## Metabolites reported in mouse serum, negative-ion LC-MS, in an LPS depression model with Platycodon grandiflorum leaf extract

Serum was taken from male ICR mice that received saline, a single injection of bacterial lipopolysaccharide (LPS) to induce inflammation-driven depressive-like behaviour, or LPS after a week of oral Platycodon grandiflorum leaf extract. Blood was collected right after behavioural testing. Methanol extracts were profiled by reverse-phase liquid chromatography-mass spectrometry in negative ion mode, and the names come from all groups together.

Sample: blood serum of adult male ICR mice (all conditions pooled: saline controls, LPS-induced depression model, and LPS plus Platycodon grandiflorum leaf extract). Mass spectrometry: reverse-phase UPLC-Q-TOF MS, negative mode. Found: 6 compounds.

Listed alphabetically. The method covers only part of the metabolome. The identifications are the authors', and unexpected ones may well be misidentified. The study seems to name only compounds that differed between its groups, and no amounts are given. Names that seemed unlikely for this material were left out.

  Arachidonic acid
  Linoleic acid
  LPC 18:1
  PC 18:1_18:2
  S1P
  Tryptophan

Most of the named compounds are lipids: two free fatty acids, a lysophosphatidylcholine, a phosphatidylcholine and sphingosine-1-phosphate. Tryptophan is also listed. This is a short list of metabolites the study singled out, not a full inventory of serum.